Title: Fecal metabolites of 12-day-old Ross 308 broiler chickens, LC-HRMS negative mode

This sample covers the excreta of 12-day-old Ross 308 broilers, a standard fast-growing commercial line, that went into the rearing facility straight from the incubator. In birds, feces and urine leave the body together, so both contribute to the material. The chicks are the undisturbed reference group in a study of how a stressful first day after hatching, with delayed placement, no feed or water and fluctuating temperature, marks the later fecal metabolome. Freeze-dried excreta were profiled by reverse-phase LC-HRMS in negative ionisation mode, with annotations matched to authentic standards.

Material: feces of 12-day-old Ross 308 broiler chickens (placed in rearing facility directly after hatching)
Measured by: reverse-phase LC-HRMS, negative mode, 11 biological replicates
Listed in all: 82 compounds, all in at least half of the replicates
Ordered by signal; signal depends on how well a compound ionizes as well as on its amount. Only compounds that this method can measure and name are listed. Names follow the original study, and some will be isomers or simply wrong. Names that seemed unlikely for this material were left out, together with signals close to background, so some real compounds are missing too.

rank	molecule	found_in
1	Lactic acid	11/11
2	Gluconic acid	11/11
3	Azelaic acid	11/11
4	3-(2-Hydroxyphenyl)propanoic acid	11/11
5	Ethylmalonic acid	11/11
6	Glutamic acid	11/11
7	Caffeic acid	11/11
8	Suberic acid	11/11
9	Mannitol	11/11
10	Aspartic acid	11/11
11	Glucuronic acid	11/11
12	Pantothenic acid	11/11
13	3-Methylglutaric acid	11/11
14	Indoxyl sulfate	11/11
15	Glucose	11/11
16	Taurine	11/11
17	Asparagine	11/11
18	Homoserine	11/11
19	N-Acetylphenylalanine	11/11
20	Serine	11/11
21	N-Acetyltryptophan	11/11
22	N-Acetylneuraminic acid	11/11
23	Ferulic acid	11/11
24	Tryptophan	11/11
25	Ketoleucine	11/11
26	Arginine	11/11
27	Histidine	11/11
28	Citramalic acid	11/11
29	Allantoin	11/11
30	Arabitol	11/11
31	Catechol	11/11
32	Tyrosine	11/11
33	Cystine	11/11
34	2-Hydroxybutyric acid	11/11
35	Quinic acid	11/11
36	Deoxycholic acid	11/11
37	3-Hydroxybenzoic acid	11/11
38	3,4-Dihydroxyphenylacetic acid	11/11
39	3-Methyloxindole	11/11
40	Malic acid	11/11
41	Uracil	11/11
42	Inosine	11/11
43	3-Hydroxyphenylacetic acid	11/11
44	4-Pyridoxic acid	11/11
45	Phenylalanine	11/11
46	Thymidine	11/11
47	4-Hydroxyphenyllactic acid	11/11
48	Adenosine 2',3'-cyclic phosphate	11/11
49	Shikimic acid	11/11
50	Uridine	11/11
51	Homogentisic acid	11/11
52	Glyceric acid	10/11
53	Cysteinesulfinic acid	11/11
54	MG 18:1	11/11
55	Fumaric acid	11/11
56	S-Adenosylhomocysteine	11/11
57	Citrulline	11/11
58	Diaminopimelic acid	11/11
59	Guanidoacetic acid	11/11
60	N-Acetyllysine	11/11
61	Stachyose	11/11
62	Glucosamine 6-phosphate	11/11
63	10-Hydroxydecanoic acid	11/11
64	4-Hydroxyproline	11/11
65	5-Hydroxyindoleacetic acid	11/11
66	4-Methylcatechol	11/11
67	4-Hydroxyphenylacetic acid	11/11
68	Lysine	11/11
69	Cysteic acid	11/11
70	Guanosine	11/11
71	Pyrrole-2-carboxylic acid	11/11
72	Glucose 6-phosphate	11/11
73	Cysteine	11/11
74	2-Hydroxy-4-(methylthio)butanoic acid	11/11
75	Cystathionine	11/11
76	Creatine	11/11
77	Xanthosine	11/11
78	Hippuric acid	11/11
79	Hypoxanthine	8/11
80	Proline	11/11
81	Phosphoserine	11/11
82	Deoxyguanosine	11/11

Lactic and gluconic acids dominate, with azelaic, suberic and ethylmalonic acids also among the strongest signals. Stachyose, a soybean oligosaccharide that chickens cannot digest, points to a soy-containing diet, as do the plant phenolic acids caffeic and ferulic acid. 2-Hydroxy-4-(methylthio)butanoic acid is commonly added to poultry feed as a methionine source.